Title: TG 16:0_32:3

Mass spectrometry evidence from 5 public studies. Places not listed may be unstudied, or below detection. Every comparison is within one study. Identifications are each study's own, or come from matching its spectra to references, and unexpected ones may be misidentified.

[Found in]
786-O xenograft tumor (Homo sapiens with Mus musculus): 1 study
blood serum (Homo sapiens): 1 study
blood plasma (Homo sapiens): 1 study
breast cancer cell lines (Homo sapiens): 1 study
EO771 cells (Mus musculus): 1 study

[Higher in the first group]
EDTA blood plasma of adults; 6-month convalescence vs acute COVID-19: 2.1x (n=117)
mouse EO771 breast cancer cells; palmitoleic acid (5 µM, 2 days) vs DMSO: 3.7x (n=3)

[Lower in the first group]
EDTA blood plasma of adults; acute COVID-19 (at hospital admission) vs healthy controls: 1.8x (n=28)